Title: Lipid species in mouse liver by C8 LC-MS/MS (Orbitrap, negative ion mode)

Livers from wild-type mice fed standard chow were extracted with methyl-tert-butyl ether and methanol. The lipids were separated by C8 reversed-phase UHPLC and fragmented by collision-induced dissociation on an Orbitrap Velos Pro in negative ion mode. Species and their fatty acyl chains were assigned by rule-based interpretation of the MS/MS spectra. The dataset was produced to benchmark automated lipid annotation software.

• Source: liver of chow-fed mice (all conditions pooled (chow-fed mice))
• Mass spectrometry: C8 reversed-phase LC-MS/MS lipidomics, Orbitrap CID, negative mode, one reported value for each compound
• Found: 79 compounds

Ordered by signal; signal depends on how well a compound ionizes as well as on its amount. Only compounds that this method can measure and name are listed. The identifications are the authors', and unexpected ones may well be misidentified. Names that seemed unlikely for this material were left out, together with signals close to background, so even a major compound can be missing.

• PI 18:0_20:4
• PC 18:0_20:4
• PC 16:0_18:2
• PE 18:0_20:4
• PC 16:0_20:4
• PC 18:0_18:2
• PC 16:0_22:6
• PE 16:0_22:6
• PC 16:0_18:1
• PC 18:0_22:6
• PE 16:0_20:4
• PE 18:1_20:4
• PE 18:0_22:6
• PC 18:1_18:2
• PC 18:1_20:4
• PE 18:0_18:2
• PE 16:0_18:2
• PE 18:1_22:6
• SM with a 24:1 acyl chain
• PC 18:0_20:3
• PC 16:0_20:3
• PE 18:1_18:2
• PC 16:0_16:0
• PI 16:0_20:4
• PC 18:0_18:1
• PS 18:0_20:4
• SM with a 16:0 acyl chain
• PS 18:0_22:6
• SM with a 22:0 acyl chain
• SM with a 24:0 acyl chain
• PI 18:1_20:4
• PE P-16:0/20:4
• SM with a 23:0 acyl chain
• LPC 18:0
• LPC 16:0
• Cer with a 24:1 acyl chain
• PE 16:0_18:1
• PE 16:0_22:5
• PE 18:0_20:3
• PI 18:0_20:3
• Cer with a 24:0 acyl chain
• PE P-18:0/20:4
• PC 16:0_16:1
• PE 16:0_20:3
• SM with a 18:0 acyl chain
• LPC 20:4
• PC 16:0_18:0
• PE 18:0_22:5
• Cer with a 23:0 acyl chain
• PG 16:0_18:1
• PE 18:0_18:1
• Cer with a 22:0 acyl chain
• LPC 18:2
• PE P-16:0/22:6
• LPE 18:0
• PI 16:0_18:2
• PI 18:0_18:2
• Cer with a 16:0 acyl chain
• LPE 20:4
• SM with a 20:0 acyl chain
• LPE 16:0
• PE P-18:0/22:6
• LPC 18:1
• LPC 22:6
• PI 16:0_20:3
• PG 16:0_18:2
• PI 18:0_22:6
• LPE 18:1
• PS 16:0_22:6
• Cer with a 18:0 acyl chain
• LPE 22:6
• PI 16:0_22:6
• PC 18:0_18:0
• PE P-16:0/18:1
• PI 16:0_18:1
• Cer with a 20:0 acyl chain
• LPE 18:2
• LPC 20:3
• PS 18:0_18:2

Arachidonate-containing phospholipids lead the list: PI 18:0_20:4 ranks first, followed by PC 18:0_20:4, PC 16:0_18:2 and PE 18:0_20:4, with docosahexaenoate species such as PC 16:0_22:6 and PE 16:0_22:6 close behind. Signal intensity depends on lipid class, so ranks between classes do not reflect relative amounts.